Title: Tyr-Ser

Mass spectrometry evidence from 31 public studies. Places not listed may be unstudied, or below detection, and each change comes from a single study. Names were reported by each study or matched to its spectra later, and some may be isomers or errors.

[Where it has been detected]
feces (Mus musculus) [4 studies]
saliva (Homo sapiens) [2 studies]
salivary gland (Aedes aegypti) [1 study]
fruiting body (Auricularia heimuer) [1 study]
seed (Chenopodium album) [1 study]
seed (Chenopodium formosanum) [1 study]
seed (Chenopodium quinoa) [1 study]
intestine (Ctenopharyngodon idella) [1 study]
cultured cells (Escherichia coli) [1 study]
cecal contents (Gallus gallus) [1 study]
HONE-1 cells (Homo sapiens) [1 study]
feces (Homo sapiens) [1 study]
HK-2 cells (Homo sapiens) [1 study]
diabetic foot ulcer (Homo sapiens with Staphylococcus aureus) [1 study]
blood serum (Mus musculus) [1 study]
hepatocellular carcinoma (Mus musculus) [1 study]
tumor-associated macrophages (Mus musculus) [1 study]
colonic contents (Mus musculus) [1 study]
cecal content (Mus musculus) [1 study]
intestinal contents (Mus musculus) [1 study]
intestinal contents (Mus musculus with Escherichia coli) [1 study]
colon contents (Mus musculus) [1 study]
cultured cells (Nostoc sp.) [1 study]
longissimus dorsi muscle (Oryctolagus cuniculus) [1 study]
longissimus dorsi muscle (Ovis aries) [1 study]
blood serum (Rattus norvegicus) [1 study]
feces (Rattus norvegicus) [1 study]

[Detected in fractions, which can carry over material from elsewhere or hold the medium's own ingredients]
cultured cells, culture medium (Enterococcus faecium) [1 study]
Caco-2 cells, culture medium (Homo sapiens) [1 study]
cultured cells, culture medium (Lacticaseibacillus rhamnosus) [1 study]

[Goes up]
serum of male ApoE-/- mice fed a high-choline diet; nano-functionalized LGG (PDMF@LGG) vs saline, on high-choline diet: 2.9× (n=3)
conditioned MRS medium of Lacticaseibacillus rhamnosus M2b cultures; uric acid (6400 µmol/L, 48 h) vs MRS medium alone: 4.4× (n=6)

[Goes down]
serum of Sprague-Dawley rats; high-fat diet vs normal chow diet: 1.5× (n=6)
feces of male C57BL/6J mice; royal jelly vs no supplement, both on ethanol diet: 5.9× (n=6)